**LPC 22:6**

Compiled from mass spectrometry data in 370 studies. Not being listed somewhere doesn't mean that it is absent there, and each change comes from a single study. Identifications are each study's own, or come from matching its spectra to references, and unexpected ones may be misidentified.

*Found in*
blood plasma (Homo sapiens): 36 studies
blood serum (Mus musculus): 35 studies
blood serum (Homo sapiens): 30 studies
feces (Mus musculus): 29 studies
liver (Mus musculus): 24 studies
blood plasma (Mus musculus): 11 studies
blood serum (Rattus norvegicus): 11 studies
cecal contents (Mus musculus): 7 studies
brain (Mus musculus): 7 studies
colon contents (Mus musculus): 6 studies
heart (Mus musculus): 6 studies
colon (Mus musculus): 6 studies
liver (Rattus norvegicus): 4 studies
blood plasma (Bos taurus): 3 studies
feces (Homo sapiens): 3 studies
gastrocnemius muscle (Mus musculus): 3 studies
hippocampus (Mus musculus): 3 studies
blood serum (Ovis aries): 3 studies
blood serum (Bos taurus): 2 studies
blood serum (Capra hircus): 2 studies
liver (Eleutheronema tetradactylum): 2 studies
hepatopancreas (Eriocheir sinensis): 2 studies
cecal contents (Gallus gallus): 2 studies
blood plasma (Gallus gallus): 2 studies
HCT116 cells (Homo sapiens): 2 studies
liver (Homo sapiens): 2 studies
Huh7 cells (Homo sapiens): 2 studies
colorectal tumor (Homo sapiens): 2 studies
skeletal muscle (Homo sapiens): 2 studies
breast milk (Homo sapiens): 2 studies
cerebral cortex (Mus musculus): 2 studies
testis (Mus musculus): 2 studies
C2C12 cells (Mus musculus): 2 studies
kidney (Mus musculus): 2 studies
blood plasma (Ovis aries): 2 studies
feces (Rattus norvegicus): 2 studies
blood serum (Sus scrofa): 2 studies
blood plasma (Sus scrofa): 2 studies
intestinal contents (Acrossocheilus fasciatus): 1 study
skin (Anas platyrhynchos): 1 study
liver (Aquarana catesbeiana): 1 study
coelomic fluid (Azumapecten farreri): 1 study
liver (Bos grunniens): 1 study
copepodite (Calanus helgolandicus with Calanus finmarchicus): 1 study
blood plasma (Canis lupus familiaris): 1 study
liver (Canis lupus familiaris): 1 study
lung (Canis lupus familiaris): 1 study
lung (Canis lupus familiaris with Toxocara canis): 1 study
blood plasma (Capra hircus): 1 study
liver (Capra hircus): 1 study
ovary (Capra hircus): 1 study
uterus (Capra hircus): 1 study
antler tip mesenchyme (Cervus nippon): 1 study
cultured cells (Chaetoceros tenuissimus): 1 study
visceral mass (Corbicula fluminea): 1 study
cultured cells (Coscinodiscus granii): 1 study
cultured cells (Coscinodiscus granii with Lagenisma coscinodisci): 1 study
sperm (Crassostrea gigas): 1 study
oocytes (Crassostrea gigas): 1 study
intestinal contents (Cyprinus carpio): 1 study
kidney marrow (Danio rerio): 1 study
brain (Eleutheronema tetradactylum): 1 study
intestine (Eleutheronema tetradactylum): 1 study
epidermis (Epinephelus fuscoguttatus x Epinephelus lanceolatus): 1 study
blood serum (Felis catus): 1 study
blood plasma (Gallus gallus with Mycoplasma synoviae): 1 study
seminal plasma (Gallus gallus): 1 study
cecum (Gallus gallus): 1 study
jejunal contents (Gallus gallus): 1 study
blood serum (Gallus gallus): 1 study
blood (Homo sapiens): 1 study
HONE-1 cells (Homo sapiens): 1 study
myometrium (Homo sapiens): 1 study
aortic valve (Homo sapiens): 1 study
HEK293T cells (Homo sapiens): 1 study
MDA-MB-231 cells (Homo sapiens): 1 study
heart left ventricle (Homo sapiens): 1 study
A549 cells (Homo sapiens): 1 study
LIM1215 cells (Homo sapiens): 1 study
AGS cells (Homo sapiens): 1 study
THLE-2 cells (Homo sapiens): 1 study
saliva (Homo sapiens): 1 study
NCI-H460 cells (Homo sapiens): 1 study
HEC-1-B cells (Homo sapiens): 1 study
left atrial appendage (Homo sapiens): 1 study
synovial fluid (Homo sapiens): 1 study
N/TERT-1 cells (Homo sapiens): 1 study
786-O xenograft tumor (Homo sapiens with Mus musculus): 1 study
kidney (Homo sapiens): 1 study
podocytes (Homo sapiens): 1 study
gastric cancer cell lines (Homo sapiens): 1 study
corneal epithelial cells (Homo sapiens): 1 study
corneal epithelial cells (Homo sapiens with Panax notoginseng): 1 study
blood plasma (Homo sapiens with Trypanosoma brucei): 1 study
uterine fluid (Homo sapiens): 1 study
meningioma (Homo sapiens): 1 study
blood plasma (Homo sapiens with Plasmodium falciparum): 1 study
activated T cells (Homo sapiens): 1 study
nasal mucus (Homo sapiens): 1 study
OVCAR-8 cells (Homo sapiens): 1 study
follicular fluid (Homo sapiens): 1 study
corpus callosum (Homo sapiens): 1 study
PANC-1 cells (Homo sapiens): 1 study
SW1990 cells (Homo sapiens): 1 study
anterior insular cortex (Macaca fascicularis): 1 study
parietal cortex (Macaca fascicularis): 1 study
primary visual cortex (Macaca fascicularis): 1 study
colon (Macaca fascicularis): 1 study
hemolymph (Macrobrachium rosenbergii): 1 study
hepatopancreas (Macrobrachium rosenbergii): 1 study
intestinal contents (Micropterus salmoides): 1 study
embryonic fibroblasts (Mus musculus): 1 study
intestinal contents (Mus musculus): 1 study
glioblastoma (Mus musculus): 1 study
lung (Mus musculus): 1 study
bone marrow-derived dendritic cells (Mus musculus): 1 study
striatum (Mus musculus): 1 study
duodenal contents (Mus musculus): 1 study
jejunal contents (Mus musculus): 1 study
ileal contents (Mus musculus): 1 study
cancer-associated adipocytes (Mus musculus): 1 study
sperm (Mus musculus): 1 study
hematopoietic stem cells (Mus musculus): 1 study
tumor-associated macrophages (Mus musculus): 1 study
oral squamous cell carcinoma (Mus musculus): 1 study
femur (Mus musculus): 1 study
heart left ventricle (Mus musculus): 1 study
group 2 innate lymphoid cells (Mus musculus): 1 study
RAW264.7 cells (Mus musculus): 1 study
hepatocellular carcinoma (Mus musculus): 1 study
jejunum (Mus musculus): 1 study
medial prefrontal cortex (Mus musculus): 1 study
skin wound (Mus musculus): 1 study
feces (Mus musculus with Limosilactobacillus fermentum): 1 study
spleen B cells (Mus musculus): 1 study
skeletal muscle (Mus musculus): 1 study
skin (Mus musculus): 1 study
tear fluid (Mus musculus): 1 study
KPC cells (Mus musculus): 1 study
feces (Mus musculus with Saccharomyces boulardii): 1 study
milk (Mus musculus): 1 study
liver tumor (Mus musculus): 1 study
colorectal tumor (Mus musculus): 1 study
colon contents (Mus musculus with Toxoplasma gondii): 1 study
subcutaneous adipose tissue (Mus musculus): 1 study
renal proximal tubule cells (Mus musculus): 1 study
colonic contents (Mus musculus): 1 study
stomach (Mus musculus): 1 study
inner ear (Mus musculus): 1 study
brown adipose tissue (Mus musculus): 1 study
macrophages (Mus musculus): 1 study
colon contents (Mus musculus with Trichinella spiralis): 1 study
articular cartilage (Mus musculus): 1 study
bone marrow monocytes (Mus musculus): 1 study
ovary (Mytilus edulis): 1 study
testis (Mytilus edulis): 1 study
abdominal aorta (Oryctolagus cuniculus): 1 study
skeletal muscle satellite cells (Ovis aries): 1 study
left ventricle (Papio anubis): 1 study
cecal contents (Rattus norvegicus): 1 study
esophagus (Rattus norvegicus): 1 study
blood plasma (Rattus norvegicus): 1 study
colon (Rattus norvegicus): 1 study
myocardium (Rattus norvegicus): 1 study
hippocampus (Rattus norvegicus): 1 study
CTX TNA2 cells (Rattus norvegicus): 1 study
intestine (Seriola dumerili): 1 study
liver (Silurus meridionalis): 1 study
intestinal contents (Siniperca chuatsi): 1 study
biceps femoris muscle (Sus scrofa): 1 study
bone marrow adipose tissue (Sus scrofa): 1 study
epicardial adipose tissue (Sus scrofa): 1 study
liver (Sus scrofa): 1 study
feces (Trachemys scripta elegans): 1 study
semen (Tursiops truncatus): 1 study
seminal plasma (Tursiops truncatus): 1 study

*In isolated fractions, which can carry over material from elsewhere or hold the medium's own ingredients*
Huh7 cells, Golgi apparatus (Homo sapiens): 1 study
hepatocytes, lipid droplets (Mus musculus): 1 study
brain, crude synaptosomal fraction (Rattus norvegicus): 1 study
brain, synaptosomes (Rattus norvegicus): 1 study
brain, synaptic junctions (Rattus norvegicus): 1 study

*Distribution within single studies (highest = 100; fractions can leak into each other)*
Rattus norvegicus: fractions of brain: synaptosomes 100, synaptic junctions 90, crude synaptosomal fraction 49

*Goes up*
cecal contents of mice; intestinal Muc2 knockout vs wild type, both with cerulein-induced acute pancreatitis: 3.5-fold (n=5)
colon contents of male C57BL/6 mice; Trichinella spiralis infection (8 dpi) vs uninfected: 7.6-fold (n=6)
duodenal contents of male C57BL/6 mice; 30% alcohol (8 weeks) vs no alcohol: 3-fold (n=6)
feces of mice; pseudorabies virus infection (2 dpi) vs uninfected: 4.3-fold (n=4)
feces of mice; antibiotic treatment vs none, both PRV-infected (2 dpi): 7.3-fold (n=4)
feces of mice; high-fat diet vs control diet: 9.1-fold (n=3)
human Huh7 hepatoma cells; SGMS1 knockout vs wild type: 1.7-fold (n=6)

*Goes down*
blood plasma of adult humans; traumatic ONFH stage I/II vs healthy controls: 2-fold (n=13)
human blood plasma; FH-deficient RCC vs no-tumor controls: 2.2-fold (n=10)
serum of adult sepsis patients; carbapenem-susceptible K. pneumoniae sepsis vs culture-negative sepsis: 2.2-fold (n=15)
serum of adult sepsis patients; carbapenem-resistant K. pneumoniae sepsis vs culture-negative sepsis: 1.9-fold (n=15)
serum of Sprague-Dawley rats; forced-swimming fatigue vs normal control: 2.3-fold (n=3)
blood serum of Holstein dairy cattle; lactating cows vs heifers, both under normal conditions: 4.1-fold (n=6)
brain hemisphere of postnatal day 1 C57BL/6J mice; Hpdl knockout vs wild type: 1.7-fold (n=5)
mouse C2C12 cells; brown adipocyte-like differentiation (96 h) vs undifferentiated, wild type: 2.3-fold (n=3)
human Calu-3 lung adenocarcinoma cells; influenza A virus infection (MOI 1, 12 h) vs mock: 1.7-fold (n=4)
feces of mice; fecal microbiota transplantation vs none after antibiotics, both PRV-infected (2 dpi): 9.3-fold (n=4)
heart tissue of mice; two-hit HFpEF (high-fat diet + L-NAME) vs control: 3.8-fold (n=3)
heart tissue of C57BL/6J mice; four weeks of swimming exercise vs sedentary: 1.7-fold (n=5)
heart tissue of C57BL/6J mice; four weeks of swimming exercise vs sedentary: 1.8-fold (n=5)
heart of mice; Taz knockout vs wild type, both on control chow: 25-fold (n=6)
human nasopharyngeal carcinoma HONE-1 cells; IDH1 overexpression vs empty vector: 1.7-fold (n=6)
kidneys of male C57BL/6J mice; ischemia-reperfusion injury (45 days) vs uninjured, aged mice: 2.4-fold (n=3)
kidneys of male C57BL/6J mice; aged (12 months) vs young (8 weeks), both after ischemia-reperfusion injury: 1.9-fold (n=3)
liver of female mice fed a high-fat, high-fructose, cholesterol-rich diet; hepatocyte PGC-1α4 overexpression vs Alb-Cre control, females on MASLD diet: 1.6-fold (n=10)
liver of male mice fed a high-fat, high-fructose, cholesterol-rich diet; hepatocyte PGC-1α4 overexpression vs Alb-Cre control, males on MASLD diet: 1.7-fold (n=11)
liver of adult male wild toad-headed lizards (Phrynocephalus vlangalii); high altitude (4250 m) vs low altitude (2960 m) population: 2.1-fold (n=10)

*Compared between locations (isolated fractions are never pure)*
Rattus norvegicus brain; synaptosomes vs crude synaptosomal fraction (P2): 1.8-fold higher (n=8)